== Levulinoylcarnitine ==

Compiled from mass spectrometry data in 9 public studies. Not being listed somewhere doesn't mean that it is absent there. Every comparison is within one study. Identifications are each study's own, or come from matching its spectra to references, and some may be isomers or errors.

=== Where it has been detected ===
blood plasma (Homo sapiens); 4 studies
urine (Homo sapiens); 2 studies
blood serum (Homo sapiens); 2 studies
colostrum (Homo sapiens); 1 study